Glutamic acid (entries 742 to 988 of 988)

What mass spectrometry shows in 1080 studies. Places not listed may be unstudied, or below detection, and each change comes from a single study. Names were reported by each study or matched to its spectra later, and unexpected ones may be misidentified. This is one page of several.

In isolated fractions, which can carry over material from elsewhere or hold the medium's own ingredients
proximal colon, mucus (Mus musculus); 1 study
mid colon, mucus (Mus musculus); 1 study
distal colon, mucus (Mus musculus); 1 study
bone marrow-derived macrophages, culture medium (Mus musculus); 1 study
MSIE cells, culture medium (Mus musculus); 1 study
mammary epithelial organoids, culture medium (Mus musculus); 1 study
mammary gland, culture medium (Mus musculus); 1 study
feces, supernatant (Mus musculus); 1 study
root, root exudates (Musa acuminata); 1 study
seawater, dissolved metabolites (Porites astreoides); 1 study
cultured cells, culture medium (Proteus mirabilis); 1 study
cultured cells, culture medium (Providencia stuartii); 1 study
root, root exudate (Prunus persica); 1 study
cultured cells, culture medium (Pseudarthrobacter oxydans); 1 study
seawater, dissolved metabolites (Pseudodiploria strigosa); 1 study
hydroponic culture solution, root exudates (Pseudostellaria heterophylla); 1 study
hydroponic culture solution, root exudates (Pseudostellaria heterophylla with Peucedanum praeruptorum); 1 study
brain organoids, culture medium (Rattus norvegicus); 1 study
cultured cells, culture medium (Rhizopus microsporus); 1 study
cultured cells, culture medium (Saccharomyces cerevisiae with Weissella confusa); 1 study
seawater, dissolved metabolites (Siderastrea siderea); 1 study
cultured cells, culture medium (Staphylococcus aureus); 1 study
cultured cells, culture medium (Staphylococcus epidermidis); 1 study
cultured cells, culture medium (Staphylococcus saprophyticus); 1 study
cultured cells, culture medium (Streptomyces sp. HU2014); 1 study
cultured cells, culture medium (Trypanosoma congolense); 1 study
culture medium (Trypanosoma congolense); 1 study
cultured cells, culture medium (Weissella confusa); 1 study
seawater, dissolved fraction (microbial community); 1 study
synthetic bacterial community culture, culture medium (microbial community); 1 study
gut microbiome culture, culture medium (microbial community); 1 study
coral reef seawater, dissolved fraction (microbial community); 1 study
biological soil crust, soil water (microbial community); 1 study
anaerobic digester, supernatant (microbial community); 1 study
coral reef seawater, dissolved organic matter (microbial community); 1 study

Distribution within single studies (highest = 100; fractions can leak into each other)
Camelus bactrianus: jejunum mucus 100, ileum mucus 92, duodenum mucus 17
Vitex negundo: flower 100, leaf 57, stem 49

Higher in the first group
MLL-AF9 leukemia cells sorted from bone marrow of engrafted C57BL/6J mice | 5+3 chemotherapy (cytarabine plus doxorubicin) vs vehicle | 2.9× (n=5)
blood plasma of male Sprague-Dawley rats | Pangxiejiao extract 1 g/kg/d vs none, both on high-fat high-fructose diet | 1.7× (n=6)
blood plasma of male wildland firefighters | after 45-min intense exercise vs before | 1.6× (n=11)
EDTA blood plasma of adults | acute GvHD onset vs no GvHD, both after allogeneic stem cell transplant | 1.6× (n=12)
EDTA blood plasma of adults | transplant recipients without GvHD (day 90) vs healthy sibling donors | 1.6× (n=31)
EDTA blood plasma of adults | transplant recipients at acute GvHD onset vs healthy sibling donors | 2.6× (n=12)
blood plasma of overweight women with prediabetes | 50 g whey protein vs water drink, 60 min after drinking | 1.8× (n=24)
blood plasma of overweight women with prediabetes | 50 g whey protein vs water drink, 120 min after drinking | 2.8× (n=23)
blood serum of adolescent girls | hyperinsulinaemic androgen excess vs healthy | 1.5× (n=12)
human blood serum | non-functioning pituitary neuroendocrine tumor vs healthy | 1.6× (n=17)
venous blood serum of healthy adult men | after maximal exercise vs at rest, endurance athletes | 1.7× (n=11)
serum of male C57BL/6 mice | high-dose Artemisia argyi aqueous extract pretreatment vs none, both given intratracheal LPS | 1.7× (n=5)
blood serum from adult women | COVID-19 vs healthy, in women | 1.6× (n=10)
blood serum from adult men | COVID-19 vs healthy, in men | 2× (n=10)
bone marrow-derived macrophages from male C57BL/6 mice, differentiated with L929-conditioned medium | LPS (6 h) vs unstimulated | 1.5× (n=4)
splenic CD8+ T cells from 8-week-old C57BL/6J mice, cultured in vitro | 12 h activation vs naive (0 h) | 2.7× (n=3)
splenic CD8+ T cells from 8-week-old C57BL/6J mice, cultured in vitro | 24 h activation vs naive (0 h) | 3× (n=3)
splenic CD8+ T cells from 8-week-old C57BL/6J mice, cultured in vitro | 48 h activation vs naive (0 h) | 2.7× (n=3)
brain heart infusion broth culture medium of Fusobacterium mortiferum ATCC 25557 | broth after Fusobacterium mortiferum growth vs uninoculated broth | 2.7× (n=4)
cells of Pseudomonas umsongensis strain CR14 | pvdA deletion vs wild type, both grown with 2.0 mg/L cadmium | 2.4× (n=6)
colonies of Bacillus siamensis BT-9-1 grown on YM agar | saline-alkali stress (pH 8.5, 0.5% NaCl) vs normal medium | 5.5× (n=3)
Candida albicans cells grown in YPD batch culture | 72 h vs 24 h after inoculation (after glucose depletion), ATG1-complemented strain | 1.6× (n=3)
culture medium of Saccharomyces cerevisiae S90 strains | coevolved yeast isolate 1 vs parental strain | 2.8× (n=3)
culture medium of Saccharomyces cerevisiae S90 strains | coevolved yeast isolate 2 vs parental strain | 2.6× (n=3)
culture medium of Saccharomyces cerevisiae S90 strains | coevolved yeast isolate 3 vs parental strain | 2.8× (n=3)
culture medium of Saccharomyces cerevisiae S90 strains | coevolved yeast isolate 4 vs parental strain | 2.9× (n=3); this study has 2 more such comparisons
cells of Streptococcus pyogenes strain HKU419 (M1T1) | pooled human serum vs RPMI 1640 medium | 1.5× (n=6)
cells of Streptococcus pyogenes strain SP444 (M4) | pooled human serum vs RPMI 1640 medium | 1.7× (n=6)
Escherichia coli K-12 cells grown in shake flasks | succinate vs glucose as carbon source | 1.6× (n=3)
Streptococcus suis ATCC 700794 cells grown in Todd-Hewitt broth to exponential phase | tylosin-selected macrolide-resistant strain vs sensitive parent strain | 2.5× (n=6)
Staphylococcus aureus RN4220 cells grown 5 h in basic medium | adapted citZ mutant vs initial transformant, both carrying pD4-19 | 1.9× (n=3)
Staphylococcus aureus RN4220 cells grown 5 h in basic medium | micrococcin P1 plasmid pD4-19 vs plasmid-free | 3× (n=3)
cells of the diatom Coscinodiscus radiatus RCC 7277 (intracellular metabolites) | old vs young cells, both in control medium for 3 days | 1.5× (n=5)
cells of the diatom Coscinodiscus radiatus RCC 7277 (intracellular metabolites) | Marinobacter sp. CS1 filtrate vs control medium, young cells | 2.8× (n=5)
cells of the diatom Coscinodiscus radiatus RCC 7277 (intracellular metabolites) | Mameliella sp. CS4 filtrate vs control medium, young cells | 3.2× (n=5)
culture medium of the diatom Coscinodiscus radiatus RCC 7277 (extracellular metabolites) | old vs young cells, both in control medium for 3 days | 20× (n=5)
cells from axenic Prochlorococcus cultures | MIT0801 (LLI) vs MIT9301 (HLII), both at 10 µmol photons/m2/s | 2.4× (n=3)
cells of the diatom Navicula (Fistulifera) pelliculosa CCMP 543 filtered from exponential-phase cultures | cobalamin limitation vs cobalamin replete, both at low light | 2.1× (n=3)
cells of the diatom Navicula (Fistulifera) pelliculosa CCMP 543 filtered from exponential-phase cultures | cobalamin limitation vs cobalamin replete, both at saturating light | 1.6× (n=3)
Mesotaenium endlicherianum SAG 12.97 cells grown on solid medium | UV-B for 1 h vs control light at 1 h | 1.6× (n=3)
Mesotaenium endlicherianum SAG 12.97 cells grown on solid medium | UV-B for 2 h vs control light at 2 h | 1.7× (n=3)
Mesotaenium endlicherianum SAG 12.97 cells grown on solid medium | 3 h UV-B vs control light, at 4 h | 1.5× (n=3)
Pseudomonas protegens cells grown in NB medium with 400 mM NaCl to early log phase | algU mutant vs wild type, both under 400 mM NaCl hyperosmotic stress | 2× (n=6)
embryos of developing Juglans mandshurica fruit | 70 vs 30 days after pollination | 3× (n=3)
epididymal white adipose tissue of adult male C57BL/6J mice | high-fat diet vs standard diet, wild type | 1.8× (n=5)
feces of male C57BL/6N mice | 1% mucin in drinking water (1 month) vs normal water | 1.8× (n=5)
feces of male C57BL/6 mice | doxorubicin (5 mg/kg weekly, 5 weeks) vs saline | 1.7× (n=8)
feces of gnotobiotic C57BL/6J mice | bacterial colonization vs germ-free, at 9 weeks | 1.6× (n=4)
feces of gnotobiotic C57BL/6J mice | bacteria plus yeast colonization vs germ-free, at 9 weeks | 2.2× (n=4)
feces of gnotobiotic C57BL/6J mice | bacteria plus yeasts vs yeasts alone, at 4 weeks | 2.7× (n=3)
human feces | inflammatory bowel disease vs healthy controls | 1.8× (n=43)
colon feces of adult male C57BL/6J mice | subarachnoid hemorrhage vs sham (24 h) | 2.2× (n=7)
fruit of Solanum lycopersicum cv. Ailsa Craig plants | 54 vs 40 days post-anthesis, wild type | 5.5× (n=3)
groats of field-grown oat (Avena sativa) cultivars Balado, Gerald, Mascani and Tardis | 250 vs 0 kg N/ha applied nitrogen, ADAS Rosemaund 2014 | 1.5× (n=8)
flour milled from grain of 40 old and modern Triticum aestivum winter wheat varieties | grown at Gatersleben vs grown at Hohenheim (same 40 varieties) | 1.5× (n=40)
granulosa cells from human ovarian follicles collected at oocyte retrieval | hyperandrogenic PCOS vs control | 1.7× (n=13)
granulosa cells from human ovarian follicles collected at oocyte retrieval | hyperandrogenic PCOS vs normo-androgenic PCOS | 1.6× (n=13)
culture medium of human HepaRG cells | 10 µM tebufenpyrad vs DMSO control, 24 h | 2.2× (n=3)
harvested broccoli (Brassica oleracea var. italica) florets | shredding (high-intensity wounding) vs intact head, 12 h storage | 1.5× (n=6)
human IOBA-NHC conjunctival epithelial cells | hyperosmotic 380 mOsm vs 280 mOsm control (24 h) | 1.7× (n=5)
human IOBA-NHC conjunctival epithelial cells | hyperosmotic 480 mOsm vs 280 mOsm control (24 h) | 1.9× (n=5)
surgically resected human kidney tissue from clear cell renal cell carcinoma patients | ccRCC tumour vs adjacent normal kidney | 2× (n=11)
resected lung tissue from patients with early-stage lung adenocarcinoma | early-stage lung adenocarcinoma tumour vs paired normal adjacent tissue | 1.6× (n=65)
primary mammary epithelial cells of dairy cows expanded in culture | complete medium vs medium lacking all essential amino acids (6 h) | 1.6× (n=6)
culture medium of mammary gland explants from TetO-cMYC/TetO-Neu/MMTV-rtTA model mice cultured for 8 h | regressed-tumor residual glands vs healthy wild-type glands | 4.4× (n=3)
thioglycolate-elicited peritoneal macrophages of mice, adherence-purified in culture | M1 polarization with LPS ± IFN-γ (12 h) vs unpolarized | 2.2× (n=6)
cultured Leishmania mexicana M379 promastigotes | amphotericin B-resistant line B vs parental wild type | 1.7× (n=4)
dorsolateral prostate lobes of 24-week-old FVB mice | Hi-MYC vs wild type, both on high-fat diet | 1.5× (n=6)
rhizosphere soil of flowering safflower (Carthamus tinctorius) in field plots in Yunnan | tobacco–safflower rotation at Longpan vs soybean–safflower rotation at Chenghai | 31× (n=6)
roots of Cucurbita pepo cv. Xinhu 105 seedlings | 200 mM NaCl vs water (1 day) | 1.6× (n=3)
roots of hydroponically grown peanut (Arachis hypogaea cv. Luhua 14) seedlings | NaCl stress (4 days) vs no salt | 1.8× (n=6)
roots of Glycine max plants at 85 days | high-protein low-oil substitution line vs Suinong14 | 2.6× (n=6)
rumen fluid of lactating Holstein cows vs rumen fluid of Holstein growing heifers | lactating cows vs growing heifers, normal period | 1.7× (n=6)
developing seeds of Vicia faba | 45 vs 30 days after anthesis, grain cultivar QiDou No.2 | 2.2× (n=6)
developing seeds of Vicia faba | 45 vs 30 days after anthesis, vegetable cultivar TongCanXian No.7 | 2× (n=6)
developing grains of field-grown Oryza sativa | 14 vs 10 days after flowering, cultivar Nipponbare | 1.8× (n=4)
developing grains of field-grown Oryza sativa | 10 vs 7 days after flowering, cultivar Nongken 58 | 1.9× (n=4)
whole 11-day-old Arabidopsis thaliana seedlings grown on agar plates | 200 mM NaCl (24 h) vs no NaCl, wild type | 1.6× (n=3)
seminal plasma of men | gonadotropin-treated idiopathic hypogonadotropic hypogonadism vs healthy | 1.6× (n=13)
shoots of Lotus burttii B303 plants | NaCl up to 150 mM vs no added salt | 2.1× (n=6)
shoots of Lotus corniculatus var. San Gabriel plants | NaCl up to 150 mM vs no added salt | 2.4× (n=6)
shoots of Lotus creticus plants | NaCl up to 150 mM vs no added salt | 4.2× (n=6)
shoots of Lotus filicaulis plants | NaCl up to 150 mM vs no added salt | 2.6× (n=6)
shoots of Lotus uliginosus var. LE G27 plants | NaCl up to 150 mM vs no added salt | 1.7× (n=6)
shoots of Lotus japonicus MG-20 plants | gradual NaCl stress up to 150 mM vs control | 1.9× (n=6)
skin biopsies from the lower leg of older human adults | chronic venous ulcer edge vs unwounded skin | 1.8× (n=9)
surface soil (0-10 cm) from a karst area in southern China | brushwood vs grassland soil | 2.7× (n=9)
taproots of greenhouse-grown sugarbeet (Beta vulgaris) plants | storage at 12 °C vs 5 °C, both for 120 d | 1.5× (n=6)
tubers of 'Tiegun' yam (Dioscorea polystachya) | 150 vs 90 days after planting | 1.7× (n=6)
visceral white adipose tissue of adult male C57BL/6J mice | high-fat diet vs standard diet, NQO1 transgenic | 1.8× (n=5)
bodies (thorax and abdomen) of adult male Drosophila melanogaster (w1118CS) | high sugar diet (7 days) vs control diet, both refed with glucose | 3.4× (n=5)

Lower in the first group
axenic amastigotes of Leishmania lainsoni EGFP clone | stationary phase vs exponential phase, axenic amastigotes | 2.2× (n=4)
serum of male ApoE-/- mice fed a high-choline diet | nano-functionalized LGG (PDMF@LGG) vs saline, on high-choline diet | 2.4× (n=3)
fasting blood serum from adults | diabetic kidney disease vs controls | 4.2× (n=8)
serum of adult COVID-19 patients without major comorbidities | critical vs asymptomatic COVID-19 | 1.5× (n=5)
serum of adult COVID-19 patients without major comorbidities | fatal vs asymptomatic COVID-19 | 1.9× (n=16)
brain of ICR mice | Coxsackievirus A6 infection (5 dpi) vs uninfected | 1.7× (n=6)
brain of rats | middle cerebral artery occlusion stroke vs sham surgery | 1.5× (n=6)
Chlamydomonas reinhardtii cells | 14-day nutrient starvation vs 24 h growth, wild type | 2.5× (n=5)
Chlamydomonas reinhardtii cells | 14-day nutrient starvation vs 24 h growth, vip1-1 mutant | 14× (n=5)
Chlamydomonas reinhardtii cells | vip1-1 mutant vs wild type, both after 14-day nutrient starvation | 4.4× (n=5)
Brevibacterium epidermidis TRM83610 cells grown 6 days in fermentation medium | 5% NaCl vs no added NaCl | 7.9× (n=3)
Brevibacterium epidermidis TRM83610 cells grown 6 days in fermentation medium | 10% NaCl vs no added NaCl | 9.1× (n=3)
Brevibacterium epidermidis TRM83610 cells grown 6 days in fermentation medium | 15% NaCl vs no added NaCl | 10× (n=3)
Corynebacterium glutamicum cells grown in CGXII medium to mid-exponential phase | L-arginine-producing strain ATCC 21831 vs type strain ATCC 13032 | 3.9× (n=4)
Saccharomyces cerevisiae cells expressing analog-sensitive PKA | day 6 stationary phase vs exponential growth, control | 1.6× (n=4)
Acidithiobacillus ferrooxidans BY-3 cells grown in 9K medium | arsenic stress vs no arsenic | 21× (n=3)
Candida albicans cells grown in YPD batch culture | atg1Δ vs ATG1-complemented, 48 h after inoculation | 1.7× (n=3)
Candida albicans cells grown in YPD batch culture | atg1Δ vs ATG1-complemented, 72 h after inoculation | 2.9× (n=3)
cultured cells of the coccolithophore Gephyrocapsa oceanica RCC1303 | nitrogen stress vs nutrient replete | 3.8× (n=3)
cultured cells of the haptophyte Prymnesium (Chrysochromulina) polylepis CCMP1757 | phosphorus stress vs nutrient replete | 3.3× (n=3)
cells of the clinical Escherichia coli isolate MS14384 | pooled human serum vs RPMI medium (2 h) | 2.6× (n=6)
cells of the clinical Escherichia coli isolate MS14387 | pooled human serum vs RPMI medium (2 h) | 2.1× (n=6)
cell-wall deficient Chlamydomonas reinhardtii CC-400 cw15 cells grown in light in TAP medium | nitrogen deprivation 2 h vs 0 h | 2.7× (n=3)
cell-wall deficient Chlamydomonas reinhardtii CC-400 cw15 cells grown in light in TAP medium | nitrogen deprivation 12 h vs 0 h | 6.3× (n=3)
cell-wall deficient Chlamydomonas reinhardtii CC-400 cw15 cells grown in light in TAP medium | nitrogen deprivation 24 h vs 0 h | 4.8× (n=3)
cells of Streptococcus pneumoniae blood isolate 4559 (serotype 14) | RPMI + galactose vs RPMI + glucose | 2.1× (n=6)
cells of Streptococcus pneumoniae ear isolate 947 (serotype 14) | RPMI + galactose vs RPMI + glucose | 2× (n=6)
Escherichia coli K-12 cells grown in shake flasks | stationary phase (1 d) vs exponential phase, on glucose | 40× (n=3)
Escherichia coli K-12 cells grown in shake flasks | stationary phase (3 d) vs exponential phase, on glucose | 41× (n=3)
Staphylococcus aureus Newman cells grown 12 h in TSB | citZ deletion vs none, both in citB transposon mutant | 1.8× (n=6)
cells of the diatom Coscinodiscus radiatus RCC 7277 (intracellular metabolites) | Marinobacter sp. CS1 filtrate vs control medium, old cells | 1.7× (n=5)
wild-type Schizosaccharomyces pombe 972 h- cells grown in EMM2 medium | 30 min nitrogen starvation vs before starvation | 1.7× (n=3)
wild-type Schizosaccharomyces pombe 972 h- cells grown in EMM2 medium | 60 min nitrogen starvation vs before starvation | 6.1× (n=3)
cultures of the diatom Thalassiosira pseudonana CCMP1335 | cobalamin limitation vs cobalamin replete, both under saturating light | 1.9× (n=3)
Mesotaenium endlicherianum SAG 12.97 cells grown on solid medium | 3 h UV-B vs control light, at 6 h | 1.5× (n=3)
DMEM/F12 culture medium | E. coli-conditioned vs fresh DMEM/F12 medium | 1.6× (n=5)
biofilm culture medium of 50% fetal bovine serum | spent by C. albicans biofilm vs fresh medium | 3.6× (n=6)
biofilm culture medium of 50% fetal bovine serum | spent by co-culture biofilm vs fresh medium | 12× (n=6)
embryos laid by blood-fed Anopheles gambiae females | maternal AgTL2 knockdown vs dsGFP control, embryos at 36-38 h after laying | 2.1× (n=3)
immortalized mouse embryonic fibroblasts (Pkm2 floxed, Cre-ER) | Pkm2 knockout (4-hydroxytamoxifen-induced Cre-ER) vs wild type | 1.9× (n=4)
cultured mouse eosinophils | IL-33 vs DMSO vehicle | 1.5× (n=5)
feces of specific pathogen-free mice | capsaicin (4 weeks) vs placebo | 2.1× (n=6)
feces of mice | high-fat diet vs control diet | 3.2× (n=3)
feces of male BALB/c mice | paeonol 50 mg/kg vs vehicle, both with 3% DSS colitis | 2.1× (n=7)
feces of female C57BL/6J mice | antibiotic treatment vs untreated | 2.6× (n=8)
fruit of Solanum lycopersicum cv. Ailsa Craig plants | rin mutant vs wild type, 54 days post-anthesis | 4.2× (n=3)
fruit of Solanum lycopersicum cv. Ailsa Craig plants | nor mutant vs wild type, 54 days post-anthesis | 5.2× (n=3)
human HepG2 hepatocellular carcinoma cells | glucose-free vs 5 mM glucose for 48 h after 24 h metformin | 2× (n=5)
whole larvae of the parasitic nematode Anisakis simplex | L4 larvae (from dolphin) vs L3 larvae (from hake) | 18× (n=4)
leaves of wild soybean (Glycine soja) seedlings | ecotype GS2 vs ecotype GS1, both with normal potassium | 2.5× (n=4)
leaves of wild soybean (Glycine soja) seedlings | ecotype GS2 vs ecotype GS1, both under low potassium stress | 3.2× (n=4)
rosette leaves of four-week-old Arabidopsis thaliana plants | P. syringae infection 12 h vs 0 h, Col-0 | 2.4× (n=6)
leaves of Zea mays B73 seedlings | 48 h re-watering vs 96 h PEG-6000 osmotic stress | 2.2× (n=3)
infiltrated local rosette leaves of 4-5-week-old Arabidopsis thaliana Col-0 plants | virulent Psm ES4326 vs mock infiltration (48 h), local leaves | 1.9× (n=6)
leaves of field-grown Vitis vinifera 'Malvasia Fina' vines | esca scorched leaves vs healthy vines | 2.1× (n=6)
leaves of field-grown Vitis vinifera 'Malvasia Fina' vines | esca scorched vs chlorotic leaves | 2.1× (n=6)
mature rosette leaves of 35-day-old Arabidopsis thaliana Col-0 plants grown in short days | enolase (los2) mutant vs wild type | 2.7× (n=6)
leaves of 5-week-old Arabidopsis thaliana plants (Col-0 background) | P. syringae DC3000 vs mock (72 h), med16 mutant | 1.5× (n=4)
leaves of 5-week-old Arabidopsis thaliana plants (Col-0 background) | P. syringae DC3000 vs mock (72 h), med18 mutant | 1.9× (n=4)
leaves of 5-week-old Arabidopsis thaliana plants (Col-0 background) | P. syringae DC3000 vs mock (72 h), cdk8 mutant | 1.8× (n=4)
youngest fully developed leaves of pea (Pisum sativum cv. Finale) plants grown under phosphate deficiency | 56 days (pod filling) vs 42 days (flowering), uninoculated | 3.6× (n=6)
leaves of Kandelia obovata seedlings | freezing at -4 °C vs 8 °C, Fujian cultivar | 2.8× (n=6)
leaves of Kandelia obovata seedlings | freezing at -4 °C vs 8 °C, Zhejiang cultivar | 39× (n=6)
leaves of Kandelia obovata seedlings | northern Zhejiang vs southern Fujian cultivar, both frozen at -4 °C | 14× (n=6)
spent culture medium of 3D organoids grown from primary mammary epithelial cells of TetO-cMYC/TetO-Neu/MMTV-rtTA mice | residual vs tumor | 1.8× (n=4)
lyophilized dairy products made from cow's milk | yogurt (fermented) vs non-fermented milk | 9.8× (n=5)
procyclic-form Trypanosoma brucei 29.13 cells carrying tetracycline-inducible RBP6 overexpression, grown in glucose-free SDM-80 | RBP6 induction (day 8) vs uninduced | 2.3× (n=3)
promastigotes of Leishmania lainsoni EGFP clone | stationary phase vs exponential phase, promastigotes | 2.1× (n=4)
promastigotes of Leishmania lainsoni EGFP clone | potassium antimonyl tartrate (48 h) vs untreated exponential phase, promastigotes | 2.2× (n=3)
polar metabolite extracts of mouse RAW 264.7 macrophage cells | LPS (100 ng/ml, 24 h) vs untreated | 1.7× (n=3)
roots of field-grown Medicago sativa (alfalfa) on saline-alkali soil | October (5 °C soil, cold acclimation) vs September (20 °C soil), cv. Blue Moon | 1.9× (n=4)
roots of field-grown Medicago sativa (alfalfa) on saline-alkali soil | October (5 °C soil, cold acclimation) vs September (20 °C soil), cv. Zhaodong | 5× (n=4)
rumen fluid of Zhongdian yaks | intensive feeding on total mixed ration vs pasture grazing (60 days) | 2.6× (n=7)
saliva of healthy human adults after overnight fasting | elderly (about 76 years) vs young adults (about 30 years) | 2× (n=13)
preservative-free low-temperature pork sausage in natural porcine casing | storage at 20 °C for 8 days vs day 0 | 1.5× (n=6)
preservative-free low-temperature pork sausage in natural porcine casing | storage at 20 °C for 10 days vs day 0 | 2.1× (n=6)
preservative-free low-temperature pork sausage in natural porcine casing | storage at 20 °C for 12 days vs day 0 | 1.9× (n=6)
developing grains of Sorghum bicolor 32 days after flowering | glutinous cultivar GJH1 vs non-glutinous cultivar BTx623 | 4.2× (n=3)
developing grains of field-grown Oryza sativa | 28 vs 14 days after flowering, cultivar 9311 | 1.9× (n=4)
developing grains of field-grown Oryza sativa | 14 vs 10 days after flowering, cultivar Nongken 58 | 2× (n=4)
whole 11-day-old Arabidopsis thaliana Col-0 seedlings grown on agar plates | 2-day recovery after heat vs unstressed control | 3.9× (n=3)
shoots of Lotus uliginosus var. LE G27 plants | gradual NaCl stress up to 150 mM vs control | 1.9× (n=6)
shoots of Lotus burttii B303 plants | gradual NaCl up to 150 mM vs no added salt | 2.4× (n=6)
shoots of Lotus corniculatus var. San Gabriel plants | gradual NaCl up to 150 mM vs no added salt | 2× (n=6)
shoots of Lotus filicaulis plants | gradual NaCl up to 150 mM vs no added salt | 2.9× (n=6)
shoots of Lotus japonicus Gifu B129 plants | gradual NaCl up to 150 mM vs no added salt | 1.8× (n=6); this study has 2 more such comparisons
shoots of 28-day-old soil-grown Lotus japonicus Gifu plants | stepwise NaCl to 150 mM vs no salt | 1.5× (n=7)
shoots of 28-day-old soil-grown Lotus japonicus Gifu plants | 75 mM NaCl from germination vs no salt | 2.6× (n=6)
shoots of 28-day-old soil-grown Lotus japonicus Gifu plants | gradual acclimation to 150 mM NaCl vs no salt | 2× (n=7)
shoots of 28-day-old soil-grown Lotus japonicus Gifu plants | 50 mM NaCl from germination vs no salt | 2.1× (n=7)
shoots of 28-day-old soil-grown Lotus japonicus Gifu plants | 75 mM NaCl from germination vs no salt | 2.4× (n=5)
shoots of soil-grown Lotus japonicus Gifu plants at 28 days | 50 mM NaCl from day 8 vs no salt | 1.6× (n=6)
shoots of soil-grown Lotus japonicus Gifu plants at 28 days | NaCl stepwise to 100 mM vs no salt | 2× (n=6)
shoots of soil-grown Lotus japonicus Gifu plants at 28 days | NaCl stepwise to 150 mM vs no salt | 2.7× (n=6)
shoots of soil-grown Lotus japonicus Gifu plants at 28 days | 50 mM NaCl from germination vs no salt | 2.9× (n=6)
shoots of soil-grown Lotus japonicus Gifu plants at 28 days | 75 mM NaCl from germination vs no salt | 3.3× (n=4)
shoots of hydroponically grown peanut (Arachis hypogaea cv. Luhua 14) seedlings | salt stress then 3-day recovery vs no salt | 1.7× (n=6)
Changsha stinky tofu fermentation brine | 15 days vs 0 days of fermentation | 2.5× (n=6)
Changsha stinky tofu fermentation brine | 30 days vs 0 days of fermentation | 2.9× (n=6)
Changsha stinky tofu fermentation brine | 45 days vs 0 days of fermentation | 5.6× (n=6)
Changsha stinky tofu fermentation brine | 60 days vs 0 days of fermentation | 3× (n=6)
taproots of greenhouse-grown sugarbeet (Beta vulgaris) plants | 120 d storage at 5 °C vs at harvest | 1.8× (n=6)
tubers of greenhouse-grown diploid potato lines | CE3027 scion vs CE3130 scion, both on CE3130 rootstock | 2× (n=5)
sterile-filtered whey from cow milk fermented 72 h by Lactococcus lactis | Acetobacter fabarum growth (72 h) vs mock incubation (72 h) | 1.6× (n=3)
bodies (thorax and abdomen) of adult male Drosophila melanogaster (w1118CS) | refed with glucose (1 h) vs fasted, on control diet | 2.3× (n=5)

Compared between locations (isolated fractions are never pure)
Homo sapiens | plasma vs whole blood | 4.2× lower (n=4)
Homo sapiens blood serum | hepatic vein vs arterial serum, during insulin clamp | 1.6× higher (n=8)
Macaca mulatta | bone marrow plasma vs blood plasma, time point 1 | 1.9× higher (n=4)
tangential cryosections of the stem wood-forming zone of mature Populus tremula trees | cambium vs phloem | 1.7× lower (n=5)
Vitex negundo | flower vs stem | 1.9× higher (n=3)
Vitex negundo | flower vs leaf | 1.8× higher (n=3)
Camelus bactrianus mucus | ileal vs duodenal Peyer's patches | 5.4× higher (n=6)
Camelus bactrianus mucus | jejunal vs duodenal Peyer's patches | 5.5× higher (n=6)
Mus musculus | liver vs dorsal skin, both after ethanol alone | 1.6× higher (n=3)
Homo sapiens | red blood cells vs plasma, after 10 h fasting | 2.6× higher (n=4)
Homo sapiens | red blood cell fraction vs plasma | 3× higher (n=4)
Solanum lycopersicum | root tip vs leaf, control plants | 22× higher (n=6)
particulate matter (>0.7 µm) collected on GF/F filters from western Atlantic Ocean seawater | below 1000 m vs upper 150 m | 6.6× lower (n=9)
particulate matter (0.2–0.7 µm) collected on 0.2 µm Omnipore filters after GF/F filtration of western Atlantic Ocean seawater | 175–930 m vs upper 150 m | 16× lower (n=18)